## Positive-mode LC-MS metabolites of Vernicia fordii rhizosphere soil in mildly rocky-desertified karst

This sample set is rhizosphere soil of tung tree (Vernicia fordii) plantations at mildly rocky-desertified karst sites in western Hunan. Soil from three trees per plot was pooled and extracted with methanol before untargeted reverse-phase LC-MS in positive ion mode. Roots, microbes and decomposing material all contribute to the detected compounds.

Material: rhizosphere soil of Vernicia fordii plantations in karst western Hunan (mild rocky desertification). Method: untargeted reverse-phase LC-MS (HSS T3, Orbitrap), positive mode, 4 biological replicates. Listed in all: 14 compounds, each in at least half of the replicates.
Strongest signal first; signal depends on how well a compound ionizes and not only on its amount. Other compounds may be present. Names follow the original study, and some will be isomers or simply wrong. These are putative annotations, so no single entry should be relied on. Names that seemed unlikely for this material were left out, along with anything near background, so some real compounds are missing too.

Valine; Asparagine; Proline; Phenylalanine; Oleic acid; Ferulic acid; trans-Cinnamic acid; Guanine; Hypoxanthine; Adenine; Adenosine; Trehalose; 5'-Methylthioadenosine; Arginine.

Valine stands out, followed by asparagine, proline and phenylalanine, with ferulic and trans-cinnamic acid representing phenylpropanoid compounds. Nucleobases and nucleosides such as guanine, hypoxanthine, adenine and adenosine appear at lower intensity.